## Serum metabolite changes in female mice fed 100 g/kg wheat germ extract (positive-mode LC-MS)

Female C57BL/6 mice were given a diet with 100 g/kg spermidine-rich wheat germ extract or a control diet for 12 weeks. Serum was then analysed by untargeted LC-MS in positive ion mode. Spermidine is a polyamine that the study examined for effects on ovarian function. The extract also contains other wheat germ compounds.

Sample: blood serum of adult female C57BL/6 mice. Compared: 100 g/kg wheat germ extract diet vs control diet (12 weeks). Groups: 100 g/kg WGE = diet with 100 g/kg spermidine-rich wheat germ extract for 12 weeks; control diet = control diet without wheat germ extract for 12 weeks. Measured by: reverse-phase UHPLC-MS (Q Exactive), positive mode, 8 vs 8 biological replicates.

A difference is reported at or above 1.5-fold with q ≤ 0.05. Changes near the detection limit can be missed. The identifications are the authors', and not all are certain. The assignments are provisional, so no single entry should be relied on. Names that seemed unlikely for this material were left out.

Of 70 compounds tested, 1 was higher and none lower in “100 g/kg WGE” than in “control diet”.

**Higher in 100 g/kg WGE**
  Ergothioneine — 6.9-fold, 8/8 agree

Ergothioneine is higher. It is an antioxidant that mammals obtain from food, so the rise most likely marks intake of the extract.